== Small molecules in feces of placebo-treated specific pathogen-free mice (negative-ion LC-MS) ==

Feces were collected from specific pathogen-free mice that received a placebo for four weeks, as the control arm of a study on capsaicin, the pungent compound of chili peppers, and blood glucose control. Fecal extracts were profiled by untargeted liquid chromatography–mass spectrometry in negative ion mode, which favours acids such as fatty acids, bile acids and organic acids. Feces contain undigested diet, host secretions and products of the gut microbiota.

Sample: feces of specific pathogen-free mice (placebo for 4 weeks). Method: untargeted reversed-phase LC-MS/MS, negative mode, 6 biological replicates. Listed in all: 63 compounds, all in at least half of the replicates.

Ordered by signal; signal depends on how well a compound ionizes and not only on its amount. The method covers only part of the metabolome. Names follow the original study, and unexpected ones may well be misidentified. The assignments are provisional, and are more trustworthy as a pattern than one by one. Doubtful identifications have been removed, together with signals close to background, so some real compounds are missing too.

• Linoleic acid
• Linolenic acid
• Arachidonic acid
• Pentadecanoic acid
• Palmitoleic acid
• Myristic acid
• Docosahexaenoic acid
• Deoxycholic acid
• Docosapentaenoic acid
• Xanthine
• Muricholic acid
• Uracil
• Pantothenic acid
• Glutamic acid
• Hypoxanthine
• 2-Hydroxycaproic acid
• Taurine
• Fructose
• 3-Hydroxybutyric acid
• 4-Pyridoxic acid
• Equol
• N-Acetylglutamic acid
• 2'-Deoxyinosine
• Xylose
• Deoxyuridine
• FA 20:1
• 2-Hydroxyglutaric acid
• Ferulic acid
• Thymidine
• Threonine
• Cholic acid
• Uridine
• 9,10-DiHOME
• Leu-Pro
• Aspartic acid
• Glutaric acid
• N-Acetylornithine
• Benzoic acid
• Caproic acid
• N-Acetylalanine
• Dihydrocaffeic acid
• N-Acetylvaline
• 3-Hydroxymyristic acid
• Glucuronic acid
• Indolelactic acid
• Genistein
• Arabitol
• Gly-Leu
• Urocanic acid
• Serine
• Arginine
• N-Acetylneuraminic acid
• Desaminotyrosine
• Asparagine
• Daidzein
• Ala-Pro
• 2-Aminoadipic acid
• Uric acid
• Phenylacetylglycine
• Guanosine
• Adenosine
• Lithocholic acid
• Pro-Leu

Free fatty acids lead the list, with linoleic acid far ahead, followed by linolenic, arachidonic, pentadecanoic and palmitoleic acids. The bile acids deoxycholic and muricholic acid are prominent, and the soy isoflavones genistein and daidzein appear alongside equol, a metabolite that gut bacteria make from daidzein.